Human EDTA plasma metabolites after holding blood at 37 °C versus 4 °C before centrifugation, non-fasting donors

Blood from non-fasting healthy adults was collected in EDTA tubes and kept as whole blood at body temperature (37 °C) or at 4 °C before centrifugation. Warm storage lets blood cells continue metabolizing and releasing small molecules into plasma, whereas cold slows these processes. Plasma was profiled by untargeted reversed-phase LC-MS.

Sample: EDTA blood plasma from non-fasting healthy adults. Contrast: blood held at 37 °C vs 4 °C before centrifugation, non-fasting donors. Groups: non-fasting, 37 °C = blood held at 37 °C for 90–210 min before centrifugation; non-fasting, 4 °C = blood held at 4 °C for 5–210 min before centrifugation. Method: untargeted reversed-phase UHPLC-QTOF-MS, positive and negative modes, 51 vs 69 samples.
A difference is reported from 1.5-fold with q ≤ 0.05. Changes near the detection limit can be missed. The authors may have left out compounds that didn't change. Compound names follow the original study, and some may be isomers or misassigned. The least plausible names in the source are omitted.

Of 8 compounds tested, 5 were higher and none lower in “non-fasting, 37 °C” than in “non-fasting, 4 °C”.

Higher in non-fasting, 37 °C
Hypoxanthine: 3.1×, 46/51 agree; CAR 18:2: 2.8×, 51/51 agree; Pyruvic acid: 2.2×, 50/51 agree; Lactic acid: 2×, 50/51 agree; CAR 18:1: 1.9×, 50/51 agree.

Hypoxanthine, pyruvic acid, lactic acid and two long-chain acylcarnitines (CAR 18:2 and CAR 18:1) are all higher after holding at 37 °C. Lactate and pyruvate are end products of glycolysis, which blood cells carry on until plasma is separated. The 37 °C samples were held 90 to 210 minutes while the 4 °C samples also include 5-minute delays, so the comparison mixes temperature with a somewhat longer average wait. The replicates are repeat samples, taken at several delay times, from 28 donors, not independent individuals.